# Plasma metabolite differences between hepatocellular carcinoma patients and healthy donors (negative-mode HILIC LC-MS)

Plasma from patients with histologically confirmed hepatocellular carcinoma (HCC) was compared with plasma from healthy donors by untargeted negative-mode HILIC Orbitrap mass spectrometry. Many HCC patients have underlying cirrhosis or chronic hepatitis, so differences can reflect chronic liver disease as well as the tumour.

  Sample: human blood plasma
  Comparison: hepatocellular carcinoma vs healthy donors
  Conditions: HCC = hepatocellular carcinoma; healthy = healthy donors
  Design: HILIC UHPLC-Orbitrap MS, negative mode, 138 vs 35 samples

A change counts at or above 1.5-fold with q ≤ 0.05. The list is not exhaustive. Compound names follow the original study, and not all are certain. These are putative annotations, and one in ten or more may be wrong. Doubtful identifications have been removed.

Of 68 compounds compared, 5 were higher and 8 lower in “HCC” than in “healthy”.

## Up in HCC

| metabolite | factor | replicates agreeing |
| --- | --- | --- |
| Taurodeoxycholic acid | 7.8x | 130/137 |
| Indoxyl sulfate | 2.3x | 120/138 |
| Hypoxanthine | 2x | 124/138 |
| Phenyllactic acid | 1.7x | 119/138 |
| Allantoin | 1.6x | 112/138 |

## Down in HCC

| name | factor | replicates agreeing |
| --- | --- | --- |
| EPA | 2.1x | 106/136 |
| 3-Hydroxybutyric acid | 1.9x | 122/138 |
| CMPF | 1.9x | 108/138 |
| Dehydroepiandrosterone sulfate | 1.9x | 109/138 |
| Acetylglycine | 1.8x | 118/131 |
| Androsterone sulfate | 1.7x | 98/138 |
| Docosahexaenoic acid | 1.6x | 124/138 |
| 3-Hydroxydecanoic acid | 1.6x | 119/138 |

Taurodeoxycholic acid shows the largest rise, in line with the link between plasma bile acids and cirrhosis in these patients. Omega-3 fatty acids (EPA, docosahexaenoic acid) and CMPF, a furan fatty acid metabolite associated with fish intake, are lower in HCC, as are the ketone body 3-hydroxybutyric acid and sulfated androgens. Diet, age and sex may differ between patients and donors.